Title: Metabolites detected in serum of chow-fed, high-fat-fed and Danlou tablet-treated male C57BL/6N mice

Male C57BL/6N mice were fed either standard chow or a high-fat diet (60% of energy from fat) for 22 weeks, and high-fat groups also received Danlou tablet by daily gavage. Danlou tablet is a traditional Chinese herbal formula prescribed for coronary heart disease and thought to act on lipid metabolism. Fasting serum was extracted with cold methanol and surveyed by untargeted reverse-phase LC-MS/MS, and this page lists the compounds identified in the chow, high-fat and high-dose Danlou tablet groups together.

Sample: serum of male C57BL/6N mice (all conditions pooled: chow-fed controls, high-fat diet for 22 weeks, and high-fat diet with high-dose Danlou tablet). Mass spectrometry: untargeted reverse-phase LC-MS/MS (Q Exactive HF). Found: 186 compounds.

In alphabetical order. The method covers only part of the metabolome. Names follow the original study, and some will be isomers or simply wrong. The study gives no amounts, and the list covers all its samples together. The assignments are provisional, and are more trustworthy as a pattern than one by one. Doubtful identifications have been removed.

1,5-Anhydroglucitol; 1-Methylhistidine; 1-Methylnicotinamide; 12-Ketolithocholic acid; 2-Hydroxycaproic acid; 2-Methylbutyrylcarnitine; 3-Hydroxy-3-methylglutaric acid; 3-Hydroxybutyric acid; 3-Hydroxyisovalerylcarnitine; 4-Hydroxyphenylacetylglycine; 4-Hydroxyproline; 5'-Methylthioadenosine; 5-Hydroxyindoleacetic acid; 9,10-DiHOME; 9-HODE; Acetoacetic acid.
Adenine; ADMA; Anserine; Arachidonic acid; Arginine; Asparagine; Betaine; Bilirubin; Biliverdin; CAR 10:0; CAR 10:1; CAR 12:0; CAR 12:1; CAR 14:0; CAR 14:1; CAR 14:2.
CAR 16:0; CAR 16:0;OH; CAR 16:1; CAR 16:2; CAR 18:0; CAR 18:0;OH; CAR 18:1; CAR 18:2; CAR 18:3; CAR 20:4; CAR 2:0; CAR 3:0; CAR 4:0; CAR 6:0; CAR 8:0; CAR DC6:0.
Carnitine; Choline; Citric acid; Citrulline; Creatine; Creatinine; Deoxycarnitine; Dimethylglycine; EPA; FA 20:1; FA 20:2; FA 20:3; FA 22:5; FA 22:6; gamma-Glu-Gly; gamma-Glu-Leu.
gamma-Glu-Phe; gamma-Glu-Tyr; gamma-Glu-Val; gamma-Linolenic acid; Glutamic acid; Glutamine; Glycerophosphocholine; Guanidoacetic acid; Histidine; Hypotaurine; Ile-Gly; Ile-Ile; Ile-Pro; Indole-3-propionic acid; Inositol; Kynurenic acid.
Kynurenine; Lauric acid; Leu-Phe; Leu-Val; Linoleic acid; LPC 14:0; LPC 16:1; LPC 17:0; LPC 18:0; LPC 18:1; LPC 18:2; LPC 18:3; LPC 20:0; LPC 20:1; LPC 20:2; LPC 20:3.
LPC 20:4; LPC 20:5; LPC 22:4; LPC 22:5; LPC 22:6; LPC O-16:0; LPC O-18:0; LPC P-16:0; LPE 16:0; LPE 16:1; LPE 18:0; LPE 18:1; LPE 20:3; LPE 20:4; LPE 22:5; Lysine.
Methionine; Methionine sulfoxide; MG 14:0; MG 16:0; MG 16:1; MG 18:0; MG 18:1; MG 18:2; N-Acetylalanine; N-Acetylarginine; N-Acetylleucine; N-Acetylmethionine; N-Acetylserine; N-Acetylvaline; N1-Acetylspermidine; N1-Methyl-4-pyridone-3-carboxamide.
N6,N6,N6-Trimethyllysine; N6-Acetyllysine; N6-Methyllysine; Nicotinamide; Oleoyl ethanolamide; Ornithine; Palmitoleoyl ethanolamide; PC 14:0_18:1; PC 15:0_18:1; PC 15:0_18:2; PC 16:0_16:0; PC 16:0_16:1; PC 16:0_20:3; PC 16:0_20:5; PC 16:0_22:5; PC 16:0_22:6.
PC 16:1_18:2; PC 16:1_20:4; PC 16:1_22:6; PC 17:0_22:6; PC 18:1_18:1; PC 18:1_18:2; PC 18:2_18:2; PC 18:2_20:4; PC O-16:0_22:6; PE 18:2_18:2; Phe-Ala; Phe-Gly; Phenylacetylglycine; Phenylalanine; Phosphocholine; Pipecolic acid.
Pro-Hyp; Pro-Ile; Proline; Pyroglutamic acid; Serine; Serotonin; SM 18:0;O2/16:0; SM 18:0;O2/16:1; SM 18:1;O2/16:0; SM 18:1;O2/24:1; SM 34:2;O2; Spermidine; Sphinganine; Sphingosine; Stearoyl ethanolamide; Suberic acid.
Tauro-beta-muricholic acid; Taurodeoxycholic acid; Threonine; Tryptophan; Tyr-Ile; Tyrosine; Val-Tyr; Valine; Vanylglycol; Xanthine.

The list spans a full acylcarnitine series, from acetylcarnitine (CAR 2:0) to long-chain and hydroxylated species, alongside free carnitine and its precursor deoxycarnitine, which reflects mitochondrial fatty acid transport. Lysophosphatidylcholines, phosphatidylcholines and sphingomyelins are well represented, as are gut microbe-derived compounds such as indole-3-propionic acid, phenylacetylglycine and 4-hydroxyphenylacetylglycine. Tauro-beta-muricholic acid, a bile acid characteristic of mice, is among the identifications.